**Ser-Ser**

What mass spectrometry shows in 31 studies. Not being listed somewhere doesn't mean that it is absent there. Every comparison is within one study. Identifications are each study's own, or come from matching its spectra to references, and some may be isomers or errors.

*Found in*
feces (Mus musculus) | 6 studies
feces (Homo sapiens) | 2 studies
liver (Mus musculus) | 2 studies
longissimus dorsi muscle (Ovis aries) | 2 studies
salivary gland (Aedes aegypti) | 1 study
jejunal contents (Bos taurus) | 1 study
hindgut (Cyprinus carpio) | 1 study
hindgut (Cyprinus carpio with Aeromonas hydrophila) | 1 study
intestinal contents (Cyprinus carpio) | 1 study
larva (Danio rerio) | 1 study
cecal contents (Gallus gallus) | 1 study
cecum (Gallus gallus) | 1 study
liver (Homo sapiens) | 1 study
AGS cells (Homo sapiens) | 1 study
saliva (Homo sapiens) | 1 study
H9 embryonic stem cells (Homo sapiens) | 1 study
colon (Macaca fascicularis) | 1 study
colon contents (Mus musculus) | 1 study
feces (Mus musculus with Rhizopus microsporus) | 1 study
intestine (Mus musculus) | 1 study
gut contents (Mus musculus) | 1 study
intestinal contents (Mus musculus) | 1 study
intestinal contents (Mus musculus with Escherichia coli) | 1 study
oocytes (Sus scrofa) | 1 study

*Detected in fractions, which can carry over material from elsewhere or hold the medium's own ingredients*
cultured cells, culture medium (Enterococcus faecium) | 1 study
cultured cells, culture medium (Limosilactobacillus fermentum) | 1 study
cultured cells, culture medium (Rhizopus microsporus) | 1 study

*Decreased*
liver of C57BL/6 mice | high-fat high-sucrose diet vs low-fat low-sucrose diet | 1.6× (n=8)